# PE 34:4

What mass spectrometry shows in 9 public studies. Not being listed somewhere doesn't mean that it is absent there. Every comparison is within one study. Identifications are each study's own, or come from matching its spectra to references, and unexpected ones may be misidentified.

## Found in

* whole body (Anopheles coluzzii with Plasmodium falciparum) | 1 study
* root (Arabidopsis thaliana) | 1 study
* wing (Bombyx mori) | 1 study
* young adult (Caenorhabditis elegans) | 1 study
* Huh7 cells (Homo sapiens) | 1 study
* heart left ventricle (Homo sapiens) | 1 study
* neuroblastoma PDX-derived organoid cells (Homo sapiens) | 1 study
* leaf (Solanum lycopersicum) | 1 study
* ocean water column (microbial community) | 1 study

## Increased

* 100 ng/ml tunicamycin vs 0.01% DMSO mock, wild type, in roots of 14-day-old Arabidopsis thaliana seedlings grown in vitro: 1.5x (n=6)